Gastrocnemius muscle metabolites of female C57BL/6J mice given cecal contents from sedentary donors and then hindlimb immobilization (1 to 239 of 717)

Adult female mice received repeated oral transfers of cecal contents from sedentary donors after their gut microbiota had been cleared with polyethylene glycol. They then had one hindlimb cast for 10 days to induce disuse atrophy. Gastrocnemius muscle was snap-frozen and profiled by untargeted LC-MS/MS.

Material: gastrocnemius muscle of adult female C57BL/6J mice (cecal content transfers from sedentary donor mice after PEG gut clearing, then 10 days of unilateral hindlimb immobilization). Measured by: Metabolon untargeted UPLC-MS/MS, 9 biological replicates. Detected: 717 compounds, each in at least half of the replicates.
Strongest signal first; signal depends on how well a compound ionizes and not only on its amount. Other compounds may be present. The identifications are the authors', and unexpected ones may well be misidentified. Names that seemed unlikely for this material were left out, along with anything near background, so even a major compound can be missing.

compound	detected_in
Creatine	9/9
Palmitic acid	9/9
Oleic acid or Vaccenic acid	9/9
Lactic acid	9/9
Anserine	9/9
Linoleic acid	9/9
Stearic acid	9/9
Taurine	9/9
Carnosine	9/9
Glutamine	9/9
Arachidonic acid	9/9
Phosphate	9/9
Docosahexaenoic acid	9/9
Alanine	9/9
Proline	9/9
PC 16:0_22:6	9/9
CAR 2:0	9/9
Glutamic acid	9/9
Carnitine	9/9
Lysine	9/9
Arginine	9/9
Leucine	9/9
Palmitoleic acid	9/9
Creatinine	9/9
PC 16:0_18:1	9/9
PC 16:0_20:4	9/9
MG 16:0	9/9
IMP	9/9
Valine	9/9
FA 22:5	9/9
5-Aminovaleric acid betaine	9/9
Isoleucine	9/9
PC 16:0_18:2	9/9
Phenylalanine	9/9
Choline	9/9
Citric acid	9/9
Methionine	9/9
FA 22:4	9/9
Betaine	9/9
FA 20:1	9/9
Threonine	9/9
FA 18:3	9/9
Malic acid	9/9
PC 16:0_16:0	9/9
PC 18:0_22:6	9/9
N,N,N-Trimethyl-alanylproline betaine	9/9
Citrulline	9/9
Nicotinamide	9/9
Pantothenic acid	9/9
FA 20:3	9/9
Aspartic acid	9/9
MG 18:1	9/9
PC 18:0_20:4	9/9
Myristic acid	9/9
Glucose	9/9
Glycine	9/9
Cer 18:1;O2/18:0 (tentative)	9/9
Serine	9/9
PC 18:0_18:1	9/9
PI 18:0_20:4	9/9
PC 18:0_18:2 (tentative)	9/9
FA 20:2	9/9
SM 18:1;O2/24:1 or SM 18:2;O2/24:0 (tentative)	9/9
PE 18:0_22:6 (tentative)	9/9
Inosine	9/9
SM 18:1;O2/18:0	9/9
PC 16:0_16:1 (tentative)	9/9
Tyrosine	9/9
Threonic acid	9/9
PE 16:0_22:6 (tentative)	9/9
N-Acetylaspartic acid	9/9
trans-4-Hydroxyproline	9/9
LPC 16:0	9/9
Urea	9/9
Tryptophan	9/9
Glycerophosphocholine	9/9
CAR 18:1	9/9
PC 18:2_20:4 (tentative)	9/9
SM 18:1;O2/22:0 (tentative)	9/9
CAR 16:0	9/9
PE P-16:0/22:6 (tentative)	9/9
Heptadecanoic acid	9/9
MG 18:2	9/9
Histamine	9/9
PS 18:0_22:6 (tentative)	9/9
Asparagine	9/9
Fumaric acid	9/9
Xanthine	9/9
Uridine	9/9
Deoxycarnitine	9/9
Arachidic acid	9/9
N6,N6,N6-Trimethyllysine	9/9
PC 16:0_20:3 (tentative)	9/9
FA 22:1	9/9
PC 16:0_18:0	9/9
LPC 18:0	9/9
LPE 22:6 (tentative)	9/9
PC 14:0_16:0	9/9
PE 18:0_20:4	9/9
SM 34:1;O2	9/9
Glyceric acid	9/9
PC 18:0_22:5 (tentative)	9/9
PE P-18:0/22:6 (tentative)	9/9
SM 42:3;O2 (tentative)	9/9
Ergothioneine	9/9
Pentadecanoic acid	9/9
myo-Inositol	9/9
PE P-18:1/18:1 (tentative)	9/9
PC 18:2_18:2	9/9
PC 18:1_18:2 (tentative)	9/9
PI 18:0_22:6 (tentative)	9/9
PC 18:1_22:6 (tentative)	9/9
FA 16:2	9/9
beta-Alanine	9/9
Glutathione	9/9
EPA	9/9
ADP	9/9
Pyruvic acid	9/9
N-Acetylmethionine	9/9
CAR 18:2 (tentative)	9/9
SM 18:1;O2/24:0	9/9
PC 17:0_18:1 (tentative)	9/9
PC P-16:0/22:6 (tentative)	9/9
PE 18:0_18:2 (tentative)	9/9
Methyl phosphate	9/9
FA 19:1	9/9
Mead acid	9/9
LPI 18:0	9/9
SM 38:1;O2 (tentative)	9/9
Aconitic acid	9/9
Ornithine	9/9
Cholesterol	9/9
DG 18:2_18:2 (tentative)	9/9
Phosphocholine	9/9
PG 16:0_18:1	9/9
Glutamic acid 5-methyl ester	9/9
alpha-Tocopherol	9/9
LPC 22:6 (tentative)	9/9
Oleoyl ethanolamide	9/9
Palmitoylethanolamide	9/9
PS 18:0_18:1	9/9
PE 18:1_22:6 (tentative)	9/9
DG 16:0_22:6 (tentative)	9/9
N6-Methyllysine	9/9
Succinic acid	9/9
LPI 20:4 (tentative)	9/9
LPC 16:0 (tentative)	9/9
PC 15:0_16:0 (tentative)	9/9
PE P-16:0/18:1 (tentative)	9/9
Pantetheine 4'-phosphate	9/9
CAR 18:0	9/9
Allantoin	9/9
Erythronic acid (tentative)	9/9
FA 24:6	9/9
PC P-16:0/16:0 (tentative)	9/9
2-Hydroxypalmitic acid	9/9
PE P-18:0/18:1	8/9
Thymidine	9/9
3-Hydroxyisovalerylcarnitine	9/9
NAD+	9/9
Hypoxanthine	9/9
PC 14:0_20:4 (tentative)	9/9
Cer 18:1;O2/16:0	9/9
Glycerol	9/9
Hypotaurine	9/9
PC 18:0_22:4 (tentative)	9/9
Maltose	9/9
N6-Carboxymethyllysine	9/9
Dimethylglycine	9/9
13-HODE or 9-HODE	9/9
Trigonelline	9/9
DG 18:1_18:2	9/9
ADMA or SDMA	9/9
PC 16:0_20:5 (tentative)	7/9
CAR 18:1;OH	9/9
CAR 14:0	9/9
PC 18:0_20:3 (tentative)	9/9
Trimethylamine N-oxide	9/9
PE P-18:0/20:4 (tentative)	9/9
Nonadecanoic acid	9/9
PC 15:0_22:6 (tentative)	9/9
Capric acid	9/9
HexCer 18:1;O2/18:0	9/9
Dehydroascorbic acid	9/9
CAR 3:0	9/9
PE P-16:0/20:4 (tentative)	9/9
MG 22:6	9/9
MG 22:6 (tentative)	9/9
SM 18:1;O2/23:0 (tentative)	9/9
CAR 16:1 (tentative)	9/9
GMP	9/9
Glutathione disulfide	9/9
Cer 18:2;O2/18:0 (tentative)	9/9
Pipecolic acid	9/9
PC 17:0_18:2 (tentative)	9/9
PI 18:0_20:3 (tentative)	9/9
UMP	9/9
LPC 18:1	9/9
LPE 18:0	9/9
Methylmalonic acid	9/9
PE 16:0_18:1	9/9
PS 18:0_18:2	9/9
PE 16:0_20:4 (tentative)	9/9
PC 38:2 (tentative)	9/9
PE 18:0_18:1	9/9
CAR 4:0	9/9
Deoxyuridine	9/9
Maltotriose	9/9
DG 34:3 (tentative)	9/9
PC O-16:0/16:0 (tentative)	9/9
PI 18:0_18:2	9/9
MG 16:1 (tentative)	9/9
2-Hydroxyglutaric acid	9/9
N-Acetylaspartylglutamic acid	9/9
5'-Methylthioadenosine	9/9
CAR 20:4	9/9
Stachydrine	9/9
Ribose 1-phosphate	9/9
Histidine	9/9
1-Methylhistamine	9/9
PS 18:0_20:4	9/9
LPC 18:2	9/9
CAR 4:0;OH	9/9
SM 18:0;O2/16:0 (tentative)	9/9
SM 36:0;O2 (tentative)	9/9
Galactonic acid	8/9
SM 18:1;O2/22:1 or SM 18:2;O2/22:0 or SM 16:1;O2/24:1 (tentative)	9/9
Pyroglutamic acid	9/9
PC P-16:0/18:1 (tentative)	9/9
PE 18:1_20:4 (tentative)	9/9
2-Hydroxystearic acid	9/9
CMP	9/9
AMP	9/9
PE 16:0_18:2	9/9
LPC 20:4 (tentative)	9/9
SM 35:1;O2	9/9
PC 18:2_18:3 (tentative)	9/9
Thioproline	9/9
Succinylcarnitine	9/9

Creatine is the leading signal, and the histidine dipeptides anserine and carnosine, taurine and lactate are also prominent. Together these are hallmark small molecules of skeletal muscle. Acetylcarnitine, free carnitine and IMP also rank highly, in line with the muscle's reliance on fatty acid oxidation and purine nucleotide turnover.